**PC O-36:1**

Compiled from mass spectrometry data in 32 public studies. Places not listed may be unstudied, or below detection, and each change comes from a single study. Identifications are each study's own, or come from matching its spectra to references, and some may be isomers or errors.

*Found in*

blood serum (Homo sapiens)  4 studies
blood plasma (Homo sapiens)  3 studies
heart (Mus musculus)  3 studies
blood plasma (Macaca mulatta with Plasmodium knowlesi)  2 studies
brain (Mus musculus)  2 studies
young adult (Caenorhabditis elegans)  1 study
skeletal muscle (Homo sapiens)  1 study
heart left ventricle (Homo sapiens)  1 study
neuroblastoma PDX-derived organoid cells (Homo sapiens)  1 study
DLD-1 cells (Homo sapiens)  1 study
HEK293 cells (Homo sapiens)  1 study
HepG2 cells (Homo sapiens)  1 study
esophageal squamous cell carcinoma cells (Homo sapiens)  1 study
corpus callosum (Homo sapiens)  1 study
monocyte-derived macrophages (Homo sapiens with Mycobacterium tuberculosis)  1 study
blood plasma (Macaca fascicularis with Plasmodium knowlesi)  1 study
bone marrow plasma (Macaca fascicularis with Plasmodium knowlesi)  1 study
bone marrow plasma (Macaca mulatta with Plasmodium knowlesi)  1 study
gastrocnemius muscle (Mus musculus)  1 study
spleen B cells (Mus musculus)  1 study
C2C12 cells (Mus musculus)  1 study
CD8-positive T cells (Mus musculus)  1 study
brown adipose tissue (Mus musculus)  1 study
colon contents (Mus musculus)  1 study
colon contents (Mus musculus with Trichinella spiralis)  1 study
blood plasma (Rattus norvegicus)  1 study

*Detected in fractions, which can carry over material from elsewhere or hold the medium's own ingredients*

bone marrow, blood plasma (Macaca mulatta with Plasmodium knowlesi)  1 study

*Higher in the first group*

24 h activation vs naive (0 h), in splenic CD8+ T cells from 8-week-old C57BL/6J mice, cultured in vitro: 1.6× (n=3)
48 h activation vs naive (0 h), in splenic CD8+ T cells from 8-week-old C57BL/6J mice, cultured in vitro: 57× (n=3)
96 h after activation vs naive (0 h), in splenic CD8+ T cells from 8-week-old C57BL/6J mice, cultured in vitro: 92× (n=3)